Small molecules in rumen fluid of Holstein dairy cows on a basal total mixed ration (HILIC LC-MS, positive mode)

Rumen fluid was taken by stomach tube after morning feeding from multiparous Holstein cows fed a standard total mixed ration, the control group of a Perilla frutescens leaf feeding trial. The cell-free supernatant was extracted with cold organic solvent and profiled by hydrophilic-interaction liquid chromatography and mass spectrometry in positive ion mode. This mode favours amines, nucleosides and choline-containing lipids.

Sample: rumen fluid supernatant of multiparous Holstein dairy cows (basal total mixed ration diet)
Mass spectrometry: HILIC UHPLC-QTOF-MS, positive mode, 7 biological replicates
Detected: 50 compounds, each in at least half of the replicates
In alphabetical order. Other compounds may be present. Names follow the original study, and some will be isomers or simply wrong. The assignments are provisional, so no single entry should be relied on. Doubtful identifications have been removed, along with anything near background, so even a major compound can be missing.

2-Aminoadipic acid; 3-Methylindole; 5-Aminopentanoic acid; Adenine; Adenosine; Ala-Pro; AMP; Arginine; Carnitine; Cellobiose; Choline; Creatinine.
Cytosine; Daidzein; Deoxyadenosine; Deoxyinosine; GABA; Glutamic acid; Glutamine; Glycerophosphocholine; Glycerophosphoethanolamine; Hypoxanthine; Inosine; Leucine.
LPC 16:0; LPC 18:1; LPE 16:0; LPE 18:0; Methionine; N-Acetylglucosamine; Nicotinamide; Pantothenic acid; Phenethylamine; Pinitol; Pipecolic acid; Pyridoxal.
Pyridoxine; Riboflavin; Threonine; Thymidine; Trigonelline; Trimethylamine N-oxide; Tryptamine; Tyramine; Tyrosine; UMP; Uracil; Uridine.
Vaccenic acid; Xanthine.

Biogenic amines from microbial amino acid decarboxylation were detected, including tyramine, tryptamine, phenethylamine and GABA, along with 5-aminopentanoic acid, a microbial breakdown product of lysine and proline. Skatole (3-methylindole), a bacterial product of tryptophan breakdown, was also detected. Plant-derived compounds such as pinitol, trigonelline and daidzein appear alongside B vitamins and a range of nucleosides and bases.